# Lactic acid exposure and metabolites in expanded human T cells (positive-ion LC-MS)

Activated human T cells expanded from peripheral blood mononuclear cells were kept for 12 days in control medium or in medium with 10 mM lactic acid, which models tumour acidosis. The study proposes that long-term acidosis reduces methionine uptake through lower expression of the amino acid transporter SLC7A5. In that model, the resulting shortage of methyl donors alters histone methylation and preserves stem-like memory features.

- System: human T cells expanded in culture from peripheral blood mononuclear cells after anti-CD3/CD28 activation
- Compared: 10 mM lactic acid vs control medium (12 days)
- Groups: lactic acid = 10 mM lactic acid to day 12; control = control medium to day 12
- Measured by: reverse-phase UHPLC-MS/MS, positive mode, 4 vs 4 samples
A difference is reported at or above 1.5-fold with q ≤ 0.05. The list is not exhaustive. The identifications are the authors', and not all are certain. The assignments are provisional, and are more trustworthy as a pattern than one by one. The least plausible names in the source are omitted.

Of 90 compounds compared, 15 were higher and 13 lower in “lactic acid” than in “control”.

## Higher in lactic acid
Name	Fold	Replicates agreeing
N-Acetylaspartic acid	4.3×	4/4
Choline	4.1×	4/4
Taurine	3.8×	4/4
Uracil	2.8×	4/4
CAR 18:2	2.3×	4/4
Glycerol 3-phosphate	2.3×	4/4
Phosphoethanolamine	2.2×	4/4
Thr-Leu	2.1×	4/4
LPE 22:5	2×	4/4
Pantothenic acid	1.9×	4/4
Palmitoylethanolamide	1.8×	4/4
dCMP	1.7×	4/4
Stearoyl ethanolamide	1.6×	4/4
Adenosine	1.6×	4/4
Inosine	1.5×	4/4

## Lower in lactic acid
Name	Fold	Replicates agreeing
Xanthine	5×	4/4
5'-Methylthioadenosine	3.9×	4/4
Glutathione	3.4×	4/4
Carbamoylaspartic acid	3×	4/4
N6,N6,N6-Trimethyllysine	2.4×	4/4
Val-Pro	2.4×	4/4
Val-Ser	2×	4/4
Glutathione disulfide	1.9×	4/4
Methionine	1.8×	4/4
N6-Acetyllysine	1.8×	4/4
Leu-Pro	1.6×	4/4
Isocitric acid	1.6×	4/4
Fructose 6-phosphate	1.5×	4/4

Methionine and 5'-methylthioadenosine are lower after lactic acid exposure. Glutathione and glutathione disulfide are also lower, and so is carbamoylaspartic acid, an early intermediate of pyrimidine synthesis. Choline, taurine and N-acetylaspartic acid rise the most.